TG 18:2_36:2

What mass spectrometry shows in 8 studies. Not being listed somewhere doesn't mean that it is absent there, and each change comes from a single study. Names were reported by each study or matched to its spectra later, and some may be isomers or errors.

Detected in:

blood plasma (Homo sapiens)  2 studies
N/TERT-1 cells (Homo sapiens)  1 study
blood serum (Homo sapiens)  1 study
breast cancer cell lines (Homo sapiens)  1 study
EO771 cells (Mus musculus)  1 study
blubber (Tursiops truncatus)  1 study

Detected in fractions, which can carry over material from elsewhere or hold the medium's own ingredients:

BV-2 cells, culture medium (Mus musculus)  1 study

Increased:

EDTA blood plasma of adults | acute COVID-19 (at hospital admission) vs healthy controls | 1.8x (n=28)
EDTA blood plasma of adults | 6 months after COVID-19 hospitalization vs healthy controls | 1.6x (n=28)
mouse EO771 breast cancer cells | palmitoleic acid (5 µM, 2 days) vs DMSO | 5.2x (n=3)